== Polar metabolites of the fetal mouse brain at embryonic day 15.5 ==

Whole brains were dissected from mouse embryos at embryonic day 15.5 and extracted with chloroform–methanol for untargeted reverse-phase LC-MS in positive ion mode. At this stage the brain is growing fast through neurogenesis.

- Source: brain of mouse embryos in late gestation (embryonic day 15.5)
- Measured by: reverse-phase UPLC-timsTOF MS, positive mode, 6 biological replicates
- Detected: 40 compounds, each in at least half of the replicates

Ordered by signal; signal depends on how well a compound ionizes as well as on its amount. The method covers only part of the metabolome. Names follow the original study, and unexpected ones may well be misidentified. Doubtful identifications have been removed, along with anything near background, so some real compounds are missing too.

Rank	Metabolite
1	Phenylalanine
2	Hypoxanthine
3	Pantothenic acid
4	Leucine
5	Tryptophan
6	Glutathione
7	Adenosine
8	Tyrosine
9	AMP
10	CAR 3:0
11	Isoleucine
12	Carnitine
13	Spermine
14	Inosine
15	Glutathione disulfide
16	5'-Methylthioadenosine
17	Choline
18	Spermidine
19	Kynurenine
20	Proline
21	Uracil
22	Guanosine
23	GMP
24	Cytidine
25	CAR 6:0
26	gamma-Glu-Leu
27	Lysine
28	Arginine
29	Creatinine
30	CAR 16:0
31	1-Methylguanosine
32	Glutamine
33	gamma-Glu-Tyr
34	gamma-Glu-Met
35	Thymine
36	Riboflavin
37	Bilirubin
38	Indolelactic acid
39	CAR 8:0
40	CAR 18:0

Essential amino acids, pantothenic acid, glutathione and adenine nucleotides and nucleosides are prominent. The polyamines spermine and spermidine and 5'-methylthioadenosine, a by-product of polyamine synthesis, are also well represented, in keeping with a proliferating tissue.